Metabolites in urine of unexposed Sprague-Dawley rats, 2-week control, HILIC positive ion mode

Urine was collected from untreated Sprague-Dawley rats that served as the 2-week controls in a cigarette-smoke model of chronic obstructive pulmonary disease. Small polar metabolites were profiled by untargeted hydrophilic-interaction LC-MS in positive ion mode, which favours amines, amino acids and other basic compounds.

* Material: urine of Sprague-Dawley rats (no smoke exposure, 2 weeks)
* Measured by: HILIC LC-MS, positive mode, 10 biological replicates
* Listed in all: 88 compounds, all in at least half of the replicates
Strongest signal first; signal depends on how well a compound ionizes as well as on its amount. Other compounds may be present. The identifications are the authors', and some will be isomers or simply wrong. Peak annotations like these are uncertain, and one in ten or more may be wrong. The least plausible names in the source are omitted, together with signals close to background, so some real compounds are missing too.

1. Creatinine
2. N1-Methyl-2-pyridone-5-carboxamide
3. 7-Methylguanine
4. 1-Methylnicotinamide
5. 4-Guanidinobutanoic acid
6. Choline
7. Kynurenic acid
8. 4-Pyridoxic acid
9. 1-Methylhistamine
10. Pyridoxine
11. Daidzein
12. Pro-Hyp
13. N-Acetylarginine
14. 3-Methyladenine
15. 2-Aminobutyric acid
16. Betaine
17. ADMA
18. Stachydrine
19. 1-Methylguanine
20. 5-Aminopentanoic acid
21. Proline
22. Pi-Methylimidazoleacetic acid
23. Methylguanidine
24. Pantothenic acid
25. Arginine
26. Imidazoleacetic acid
27. 5-Methylcytidine
28. Deoxycarnitine
29. Nicotinamide
30. Dimethylglycine
31. N8-Acetylspermidine
32. N-Acetylputrescine
33. Anthranilic acid
34. Xanthurenic acid
35. Glycerophosphocholine
36. N4-Acetylcytidine
37. Tyramine
38. N1-Acetylspermidine
39. Adenosine
40. Putrescine
41. CAR 2:0
42. 5-Acetamidovaleric acid
43. 3-Aminoisobutyric acid
44. Trimethylamine N-oxide
45. N6-Methyladenosine
46. Methionine
47. Hydroxyproline
48. 3-Ureidopropionic acid
49. Lysine
50. Histamine
51. Carnitine
52. N-Acetyllysine
53. N-Acetylornithine
54. Riboflavin
55. Citrulline
56. Phenylalanine
57. Cytidine
58. 1-Methylhistidine
59. Sarcosine
60. Biopterin
61. Gly-Pro
62. 1-Methyladenosine
63. N-Acetylcadaverine
64. 2-Piperidone
65. Metanephrine
66. Galactosylhydroxylysine
67. Histidine
68. Gly-Leu
69. Saccharopine
70. Guanine
71. GABA
72. Ornithine
73. N-Acetylneuraminic acid	seen in 8 of 10
74. Pyridoxamine
75. Butyrylglycine
76. CAR 4:0
77. Succinyladenosine	seen in 7 of 10
78. Daidzein 7-O-glucuronide	seen in 9 of 10
79. Pyroglutamic acid
80. Adenine	seen in 9 of 10
81. CAR 3:0
82. Glucosylgalactosyl hydroxylysine
83. Homocitrulline
84. 3-Hydroxyisovalerylcarnitine
85. Dihydrothymine
86. Daidzein 4'-O-glucuronide
87. Hypoxanthine	seen in 7 of 10
88. LPC 16:0	seen in 8 of 10

Creatinine leads the list. It is followed by methylated nicotinamide catabolites, N1-methyl-2-pyridone-5-carboxamide and 1-methylnicotinamide, and by methylated purines such as 7-methylguanine, all of which are end products cleared in urine. Daidzein and its glucuronides reflect soy in the chow.